# Metabolites of Helicobacter pylori-infected human AGS gastric cells (reverse-phase LC-MS, positive ion mode)

AGS human gastric adenocarcinoma cells were infected with Helicobacter pylori, the bacterium that causes most chronic gastritis and raises the risk of stomach cancer. Metabolites were extracted with aqueous methanol and analysed by untargeted reverse-phase LC-MS/MS in positive ion mode.

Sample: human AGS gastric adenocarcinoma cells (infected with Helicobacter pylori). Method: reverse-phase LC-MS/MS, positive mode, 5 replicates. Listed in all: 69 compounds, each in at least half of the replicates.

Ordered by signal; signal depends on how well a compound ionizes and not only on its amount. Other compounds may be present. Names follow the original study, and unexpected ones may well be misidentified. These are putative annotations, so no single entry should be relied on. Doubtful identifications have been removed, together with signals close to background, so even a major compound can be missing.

Pyroglutamic acid; Phenylalanine; Tryptophan; Proline; Arginine; Tyrosine; Valine; Methionine; Hypoxanthine; Pantothenic acid; Leu-Pro; Glutamine; Histidine; Xanthine; Glutamic acid; Threonine; Spermidine; Choline; Inosine; MG 18:0.
Thymine; CAR 10:0; Gly-Leu; Adenosine; Ala-Pro; Creatine; Ala-Ile; Leu-Ala; CAR 14:0; Nicotinamide; Creatinine; Guanine; Gly-Phe; MG 16:0; Cytidine; Cystine; Deoxycytidine; Glycerophosphocholine; Thiamine; MG 18:1.
Dimethylarginine; Gly-Tyr; Spermine; Carnitine; LPC 14:0; Glu-Gln; Ala-Tyr; Nicotinic acid; CAR 16:0; Phosphocreatine; Phosphoserine; 1-Methyladenosine; Deoxyadenosine; Sphingosine; Ala-Ala; N-Acetylglucosamine; Uracil; Serine; FMN; Stearoyl ethanolamide.
Deoxyguanosine; CAR 18:1; Sphinganine; CMP; Cysteine; Glutathione disulfide; gamma-Glu-Cys; Glutathione; NADH.

Free amino acids lead the list, especially phenylalanine, tryptophan, proline, arginine and tyrosine. Pyroglutamic acid at the top can partly form from glutamine and glutamate during sample handling and ionization. The infecting bacteria were harvested with the cells, so bacterial metabolism may contribute.